**Propionylglutamine**

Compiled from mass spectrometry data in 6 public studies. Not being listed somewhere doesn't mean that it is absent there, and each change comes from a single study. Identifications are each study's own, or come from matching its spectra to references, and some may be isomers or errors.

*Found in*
feces (Homo sapiens)  3 studies
head (Drosophila melanogaster)  1 study
feces (Felis catus)  1 study
cecal content (Rattus norvegicus)  1 study